# Triacylglycerol species in fasting blood plasma of healthy adults

Fasting plasma from healthy adult volunteers, matched for age and body-mass index to patients with genetic insulin resistance, was extracted and profiled by direct-infusion nanoelectrospray mass spectrometry. Triacylglycerols were detected as ammonium adducts and named by sum composition (total acyl carbons:double bonds). Without chromatography, each name can cover several isomeric species with different fatty-acid combinations.

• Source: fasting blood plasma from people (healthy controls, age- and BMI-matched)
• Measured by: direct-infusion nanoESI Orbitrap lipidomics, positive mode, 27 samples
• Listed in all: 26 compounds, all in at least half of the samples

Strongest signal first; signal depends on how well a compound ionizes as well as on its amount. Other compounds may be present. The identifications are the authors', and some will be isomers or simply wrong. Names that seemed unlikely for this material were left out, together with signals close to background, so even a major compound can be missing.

• TG 52:2
• TG 52:3
• TG 50:2
• TG 52:4
• TG 54:6
• TG 54:7
• TG 50:1
• TG 50:3
• TG 54:8
• TG 52:5
• TG 56:10
• TG 56:9
• TG 48:1
• TG 48:2
• TG 54:5
• TG 50:4
• TG 56:8
• TG 48:3
• TG 58:9
• TG 52:6
• TG 46:1
• TG 48:0
• TG 58:8
• TG 58:10
• TG 46:2
• TG 46:0

The most intense species are TG 52:2 and TG 52:3, followed by TG 50:2 and TG 52:4. These sum compositions fit combinations of palmitic, oleic and linoleic acids. Short, fully saturated species such as TG 46:0 and TG 48:0 are among the weakest signals.